**Chonglouoside SL-11**

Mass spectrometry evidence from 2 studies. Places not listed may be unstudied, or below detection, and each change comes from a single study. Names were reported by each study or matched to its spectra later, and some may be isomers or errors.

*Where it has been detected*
  rhizome (Paris fargesii)  1 study
  rhizome (Paris forrestii)  1 study
  rhizome (Paris polyphylla)  1 study
  rhizome (Paris polyphylla var. yunnanensis)  1 study